== Liver polar metabolites in severe hepatic steatosis versus healthy liver in laying hens (Gallus gallus) ==

Livers of 90-week-old Rhode Island Red hens were graded by histology. Hens with severe steatosis (more than half of the liver area occupied by lipid droplets) are compared here with hens whose livers had almost none. The birds came from one caged population on the same diet, and metabolites were measured by targeted HILIC LC-MS/MS.

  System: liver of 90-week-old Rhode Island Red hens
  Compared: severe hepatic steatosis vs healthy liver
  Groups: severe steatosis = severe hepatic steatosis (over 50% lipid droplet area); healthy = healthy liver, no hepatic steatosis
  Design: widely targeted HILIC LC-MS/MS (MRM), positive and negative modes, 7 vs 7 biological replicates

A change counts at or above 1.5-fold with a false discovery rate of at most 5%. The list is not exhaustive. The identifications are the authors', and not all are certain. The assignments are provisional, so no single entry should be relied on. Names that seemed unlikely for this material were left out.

Of 158 compounds tested, 5 were higher and 8 lower in “severe steatosis” than in “healthy”.

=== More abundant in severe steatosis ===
  Pipecolic acid | 3.6×, 7/7 agree, q=0.02
  PC 16:0_18:2 | 3.1×, 7/7 agree, q=0.02
  PC 18:0_22:6 | 2.8×, 7/7 agree, q=0.03
  PE 16:0_20:4 | 2.7×, 7/7 agree, q=0.02
  Pyruvic acid | 1.8×, 7/7 agree, q=0.009

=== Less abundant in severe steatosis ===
  UDP-glucuronic acid | 9×, 6/7 agree, q=0.04
  CDP-choline | 6.2×, 6/7 agree, q=0.04
  CAR 4:0 | 4.5×, 7/7 agree, q=0.002
  GMP | 3.2×, 7/7 agree, q=0.02
  ADP | 2.1×, 7/7 agree, q=0.02
  Hypotaurine | 2×, 7/7 agree, q=0.05
  Asp-Arg | 1.9×, 7/7 agree, q=0.02
  CAR 2:0 | 1.8×, 7/7 agree, q=0.005

Three phospholipid species (PC 16:0_18:2, PC 18:0_22:6 and PE 16:0_20:4) are higher in severely fatty livers. UDP-glucuronic acid, CDP-choline and the short-chain acylcarnitines CAR 4:0 and CAR 2:0 are lower. The lower short-chain acylcarnitines agree with impaired fatty acid oxidation described for these livers.